## Metabolites detected in brown rice of hydroponically grown Oryza sativa cv. Nipponbare

Brown rice is the dehusked grain, including the seed coat, embryo, aleurone layer and starchy endosperm. The grain came from non-transgenic Nipponbare rice grown hydroponically in a growth chamber, dried after harvest and kept at 4 °C for one to two weeks. It was extracted into polar and non-polar fractions and analysed by gas chromatography–time-of-flight mass spectrometry after derivatization. This cultivar is the parent of the MucoRice-CTB line, a rice-seed cholera vaccine.

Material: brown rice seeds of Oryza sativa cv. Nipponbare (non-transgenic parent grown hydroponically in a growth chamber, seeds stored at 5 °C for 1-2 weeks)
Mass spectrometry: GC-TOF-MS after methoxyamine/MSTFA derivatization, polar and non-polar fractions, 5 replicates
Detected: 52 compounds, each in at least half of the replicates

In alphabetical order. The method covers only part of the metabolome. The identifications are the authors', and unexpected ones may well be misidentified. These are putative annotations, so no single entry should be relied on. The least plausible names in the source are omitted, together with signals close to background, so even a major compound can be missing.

| compound | seen in |
| --- | --- |
| 2-Oxoglutaric acid | 4/5 |
| 24-Methylenecycloartanol | 5/5 |
| Adenosine | 5/5 |
| Alanine | 4/5 |
| alpha-Tocopherol | 5/5 |
| Arachidic acid | 5/5 |
| Aspartic acid | 5/5 |
| Behenic acid | 5/5 |
| beta-Alanine | 5/5 |
| beta-Sitosterol | 5/5 |
| Campesterol | 5/5 |
| cis-Aconitic acid | 4/5 |
| Citric acid | 5/5 |
| Cycloartenol | 5/5 |
| Ethanolamine | 5/5 |
| FA 18:2 | 5/5 |
| Fructose | 5/5 |
| Fructose 6-phosphate | 5/5 |
| Fumaric acid | 5/5 |
| GABA | 5/5 |
| Glucose | 5/5 |
| Glucose 6-phosphate | 5/5 |
| Glutamine | 5/5 |
| Glyceric acid | 4/5 |
| Glycerol | 5/5 |
| Glycine | 5/5 |
| Isoleucine | 5/5 |
| Leucine | 5/5 |
| Lysine | 5/5 |
| Malic acid | 4/5 |
| Maltose | 5/5 |
| myo-Inositol | 5/5 |
| Myristic acid | 5/5 |
| Nicotinic acid | 5/5 |
| Ornithine | 5/5 |
| Palmitic acid | 5/5 |
| Pantothenic acid | 5/5 |
| Phenylalanine | 5/5 |
| Phosphate | 5/5 |
| Putrescine | 5/5 |
| Pyroglutamic acid | 5/5 |
| Ribose | 5/5 |
| Serine | 5/5 |
| Squalene | 5/5 |
| Stearic acid | 5/5 |
| Stigmasterol | 5/5 |
| Succinic acid | 5/5 |
| Sucrose | 5/5 |
| Threonine | 5/5 |
| Tyrosine | 5/5 |
| Uridine | 5/5 |
| Valine | 5/5 |

Detected compounds span primary metabolism: amino acids, sugars and sugar phosphates, tricarboxylic acid cycle intermediates and fatty acids. The non-polar fraction adds plant sterols and their precursors, including cycloartenol, 24-methylenecycloartanol, campesterol, stigmasterol and beta-sitosterol, as well as squalene and alpha-tocopherol. Names come from spectral library matches and should be read as tentative. The five replicates are repeat preparations from the grain material rather than independent plants.